1-Deoxysphinganine

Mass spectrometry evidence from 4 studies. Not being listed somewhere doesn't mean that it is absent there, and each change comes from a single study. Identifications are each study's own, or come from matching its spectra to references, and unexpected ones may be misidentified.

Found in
- feces (Homo sapiens) [1 study]
- Panc 10.05 cells (Homo sapiens) [1 study]
- cecal contents (Mus musculus) [1 study]
- feces (Mus musculus) [1 study]

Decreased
- antibiotic treatment vs untreated, in feces of female C57BL/6J mice: 3.7x (n=8)